# Lung lipid changes in Beagle puppies 36 days after Toxocara canis infection compared with saline controls (positive-ion LC-MS)

Beagle puppies, six to seven weeks old, were given 300 embryonated Toxocara canis eggs or saline by mouth. Lung tissue was collected 36 days later, by which time larvae have finished passing through the lungs, adult worms can be present in the intestine and anti-parasite antibodies have developed. Lung lipids from infected and control animals were compared by reverse-phase liquid chromatography with positive-ion tandem mass spectrometry.

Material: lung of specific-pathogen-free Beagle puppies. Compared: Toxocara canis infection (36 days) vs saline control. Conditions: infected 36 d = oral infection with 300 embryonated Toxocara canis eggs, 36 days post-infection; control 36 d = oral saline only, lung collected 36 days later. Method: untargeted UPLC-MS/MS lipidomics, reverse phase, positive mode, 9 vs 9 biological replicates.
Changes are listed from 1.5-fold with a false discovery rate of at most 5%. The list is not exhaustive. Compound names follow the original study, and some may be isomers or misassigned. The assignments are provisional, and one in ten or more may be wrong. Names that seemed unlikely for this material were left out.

Of 146 compounds tested, 2 were higher and none lower in “infected 36 d” than in “control 36 d”.

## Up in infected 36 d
LPC O-16:0 — 2.1×, 9/9 agree
LPC P-18:0 — 1.8×, 9/9 agree

The lipids that rise include two ether-linked lysophosphatidylcholines. One of them, LPC O-16:0, is lyso-PAF, the direct precursor of the inflammatory mediator platelet-activating factor. The rise is uneven across infected animals, and a few uninfected puppies from earlier time points show similar levels, so the effect is modest.